# Negative-mode LC-MS lipids and metabolites in human early-stage lung adenocarcinoma versus paired normal lung

Resected early-stage lung adenocarcinomas of three radiological types (pure ground-glass, mixed ground-glass and solid) were compared with normal lung tissue from more than 3 cm away in the same patients. Extracts were profiled by reverse-phase ultra-performance liquid chromatography with quadrupole time-of-flight mass spectrometry in negative electrospray mode. This mode favours acidic lipids such as phosphatidylinositols and phosphatidylglycerols, as well as free fatty acids and nucleotides.

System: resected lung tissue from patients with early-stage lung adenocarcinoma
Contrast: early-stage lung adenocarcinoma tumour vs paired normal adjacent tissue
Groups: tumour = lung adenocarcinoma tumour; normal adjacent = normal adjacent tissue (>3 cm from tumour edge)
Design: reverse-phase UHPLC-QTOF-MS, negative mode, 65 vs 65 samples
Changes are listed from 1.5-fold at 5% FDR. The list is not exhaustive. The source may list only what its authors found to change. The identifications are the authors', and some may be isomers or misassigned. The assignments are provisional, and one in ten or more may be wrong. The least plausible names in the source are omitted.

Of 33 compounds tested, 16 were higher and 11 lower in “tumour” than in “normal adjacent”.

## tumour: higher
IMP — 9.3x
UDP-N-acetylglucosamine — 3x
PI 18:2_18:2 — 2.9x
PI 16:0_18:2 — 2.3x
LPI 20:4 — 2.1x
PI 16:0_16:1 — 1.7x
Maltotriose — 1.7x
FA 20:3 — 1.7x
FA 22:4 — 1.7x
LPI 18:2 — 1.7x
LPI 16:0 — 1.6x
FA 20:2 — 1.6x
PI 16:0_22:6 — 1.6x
LPI 18:0 — 1.5x
PI 16:0_20:5 — 1.5x
PG 18:2_22:6 — 1.5x

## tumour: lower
LPG 16:0 — 5x
LPG 18:0 — 4.7x
LPG 18:1 — 3.4x
LPG 20:4 — 2.3x
LPG 18:2 — 2.2x
PG 16:0_16:1 — 2.1x
13-HODE — 2.1x
LPG 22:6 — 2x
FA 18:3 — 1.6x
PG 16:1_18:2 — 1.6x
LPS 18:1 — 1.5x

Lyso-phosphatidylglycerol species and most phosphatidylglycerol species are lower in tumour, though PG 18:2_22:6 is higher. Phosphatidylglycerol is a major component of pulmonary surfactant made by alveolar type II cells, so this probably reflects the displacement of normal alveolar parenchyma by tumour. Phosphatidylinositol and lyso-phosphatidylinositol species instead run higher in tumour, and IMP shows the largest rise.